# Fission yeast (Schizosaccharomyces pombe) metabolites in 0.3% versus 2% glucose, positive-mode LC-MS

Fission yeast cells were grown in EMM2 minimal medium with 0.3% glucose (17 mM) or the standard 2% (111 mM). Extracts were profiled by HILIC LC-MS in positive ion mode against a panel of standard-confirmed metabolites. The panel includes nucleotides, cofactors, methylated compounds and antioxidants.

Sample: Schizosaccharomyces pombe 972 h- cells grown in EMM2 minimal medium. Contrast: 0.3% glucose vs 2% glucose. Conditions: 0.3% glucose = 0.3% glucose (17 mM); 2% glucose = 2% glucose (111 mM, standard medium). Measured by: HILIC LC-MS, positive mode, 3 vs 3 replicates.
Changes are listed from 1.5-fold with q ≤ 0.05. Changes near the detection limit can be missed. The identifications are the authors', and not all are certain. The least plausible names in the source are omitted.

Of 24 compounds compared, 1 was higher and 1 lower in “0.3% glucose” than in “2% glucose”.

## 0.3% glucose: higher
Ferrichrome  1.8×, q=0.01

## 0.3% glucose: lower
Adenosine  2.9×, q=0.01

Under this mild glucose reduction, the iron-chelating siderophore ferrichrome is higher and adenosine is lower.